== Small-molecule metabolites in leg skin of control hairless mice (HILIC LC-MS, negative mode) ==

Leg skin was taken from hairless mice that received no resveratrol and served as controls for an oral dosing experiment. The tissue was collected 4 h after the sham dosing. It was homogenized in aqueous methanol and analysed by hydrophilic-interaction LC-MS in negative ion mode.

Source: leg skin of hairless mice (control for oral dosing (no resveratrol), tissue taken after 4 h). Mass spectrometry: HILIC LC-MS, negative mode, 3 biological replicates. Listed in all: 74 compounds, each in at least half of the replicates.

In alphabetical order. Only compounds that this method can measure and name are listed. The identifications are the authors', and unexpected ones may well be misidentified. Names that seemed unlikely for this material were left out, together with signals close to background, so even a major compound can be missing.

* 1,5-Anhydroglucitol
* 1-Methyladenosine
* 1-Methylguanosine
* 2-Aminoadipic acid
* 6-Phosphogluconic acid
* Adenine
* Adenosine
* Arginine
* Argininosuccinic acid
* Asparagine
* Aspartic acid
* CAR 2:0
* CAR 4:0
* CAR 5:0
* CAR 6:0
* Carnitine
* CDP
* CDP-choline
* Citric acid
* Citrulline
* Creatine
* CTP
* Cytidine
* Dimethylguanosine
* Dimethyllysine
* Ergothioneine
* Fructose 6-phosphate
* Glucose 6-phosphate
* Glutamic acid
* Glutamine
* Glutaric acid
* Glutathione disulfide
* Glycerol 2-phosphate
* Glycerophosphocholine
* GTP
* Guanosine
* Hippuric acid
* Histidine
* Hypoxanthine
* Indoxyl sulfate
* Inosine
* Kynurenine
* Lysine
* Malic acid
* Methionine
* myo-Inositol
* N-Acetylaspartic acid
* N-Acetylornithine
* N2-Acetyllysine
* NAD+
* NADH
* NADP+
* Nicotinamide
* Ornithine
* Pantothenic acid
* Pentose phosphate
* Phenylalanine
* Phosphoglyceric acid
* Proline
* Quinic acid
* Quinolinic acid
* S-Adenosylhomocysteine
* Sedoheptulose 7-phosphate
* Serine
* Succinic acid
* Taurine
* Threonine
* Tryptophan
* Tyrosine
* UDP-glucuronic acid
* UDP-N-acetylglucosamine
* Uric acid
* Uridine
* Valine

The list covers central metabolism broadly: amino acids, nucleosides and nucleotides, short-chain acylcarnitines, sugar phosphates, NAD(P) cofactors and TCA-cycle acids. It also contains diet- or microbe-derived compounds that arrive in the circulation, such as ergothioneine, hippuric acid and indoxyl sulfate, and skin holds blood that carries them.